== Small metabolites and peptides in black mamba (Dendroaspis polylepis) venom ==

Black mamba venom comes from an African elapid and is known for fast-acting neurotoxins and strong effects on blood pressure. The lyophilized venom was dissolved, freed of proteins with a 10 kDa filter, and its low-molecular-weight constituents were profiled by hydrophilic-interaction LC-MS.

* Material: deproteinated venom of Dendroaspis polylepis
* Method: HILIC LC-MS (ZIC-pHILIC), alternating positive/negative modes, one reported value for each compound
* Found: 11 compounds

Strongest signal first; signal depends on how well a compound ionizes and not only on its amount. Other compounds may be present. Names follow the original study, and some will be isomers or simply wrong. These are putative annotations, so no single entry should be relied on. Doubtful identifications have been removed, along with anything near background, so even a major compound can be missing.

* Adenosine
* Citric acid
* CAR 2:0
* Inosine
* Pyroglutamylhistidine
* Creatine
* N-Acetylneuraminic acid
* Choline
* Cytidine
* Pro-Pro
* Proline

Adenosine dominates the list, ahead of citric acid. Inosine is also prominent, and adenosine's vasodilating and hypotensive actions fit the pronounced hypotension this venom causes. Acetylcarnitine (CAR 2:0) and pyroglutamylhistidine rank unusually high.